MGDG 16:0_18:2

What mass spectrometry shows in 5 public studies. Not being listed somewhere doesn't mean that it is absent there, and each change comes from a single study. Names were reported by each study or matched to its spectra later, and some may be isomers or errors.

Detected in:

• seed (Camellia weiningensis)  1 study
• cultured cells (Chlamydomonas reinhardtii)  1 study
• cecal content (Rattus norvegicus)  1 study
• leaf (Zea mays)  1 study

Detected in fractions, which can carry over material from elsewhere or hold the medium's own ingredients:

• root exudate (Haloxylon ammodendron)  1 study